Title: Serum bile acid composition in adults with borderline high cholesterol (placebo arm)

Serum was collected from adults with borderline high cholesterol in the placebo arm of a randomized, placebo-controlled trial of dietary phytosterols. These participants received no phytosterol supplement. Bile acids were measured by targeted LC-MS/MS against authentic standards. Bile acids are made from cholesterol in the liver, conjugated to glycine or taurine, and then modified by gut bacteria, for example deconjugated by bile salt hydrolases, dehydroxylated into secondary bile acids, or epimerized into iso- and urso-forms, before they are reabsorbed into the blood.

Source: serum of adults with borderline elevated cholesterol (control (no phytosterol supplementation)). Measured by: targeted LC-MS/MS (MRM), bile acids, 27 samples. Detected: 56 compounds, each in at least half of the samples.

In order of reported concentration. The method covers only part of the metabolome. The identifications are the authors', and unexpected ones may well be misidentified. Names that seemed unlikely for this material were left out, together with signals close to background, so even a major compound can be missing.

Glycochenodeoxycholic acid
Chenodeoxycholic acid
Isoursodeoxycholic acid
Deoxycholic acid
Glycoursodeoxycholic acid
Glycocholic acid
Cholic acid
Sulfolithocholylglycine
Ursodeoxycholic acid
Glycodeoxycholic acid
Isodeoxycholic acid
Glycochenodeoxycholic acid 3-sulfate
Glycochenodeoxycholic acid 3-glucuronide
Taurochenodeoxycholic acid
Glycoursodeoxycholic acid 3-sulfate
Glycodeoxycholic acid 3-sulfate
Chenodeoxycholic acid 3-glucuronide
7-Ketolithocholic acid
Glycodeoxycholic acid 3-glucuronide
Hyodeoxycholic acid
Taurocholic acid
Hyocholic acid
Taurochenodeoxycholic acid 3-sulfate
12-Ketochenodeoxycholic acid
Glycohyodeoxycholic acid
Taurolithocholic acid 3-sulfate
Taurodeoxycholic acid
Ursocholic acid
12-Ketolithocholic acid
3beta-Cholic acid
Isolithocholic acid
Glycohyocholic acid
Isohyodeoxycholic acid
Apocholic acid
Norcholic acid
6-Ketolithocholic acid
Tauroursodeoxycholic acid
Lithocholic acid
7-Ketodeoxycholic acid
Ursodeoxycholic acid 3-sulfate
Taurodeoxycholic acid 3-sulfate
Chenodeoxycholic acid 3-sulfate
Tauroursodeoxycholic acid 3-sulfate
Glycolithocholic acid
Lithocholic acid 3-sulfate
Taurolithocholic acid
Tauro-alpha-muricholic acid or Tauro-omega-muricholic acid
Tauro-beta-muricholic acid
alpha-Muricholic acid or omega-Muricholic acid
Deoxycholic acid 3-sulfate
Taurohyocholic acid
3-Oxocholic acid
beta-Muricholic acid
Taurohyodeoxycholic acid
Glycocholic acid 3-sulfate
7,12-Diketolithocholic acid

Glycine conjugates generally exceed the matching taurine conjugates: glycochenodeoxycholic acid is about ten times taurochenodeoxycholic acid, and glycocholic acid about ten times taurocholic acid. Chenodeoxycholic acid and its glycine conjugate lead the list, followed by secondary bile acids such as isoursodeoxycholic acid and deoxycholic acid. Sulfated and glucuronidated conjugates also make up a noticeable part of the circulating pool.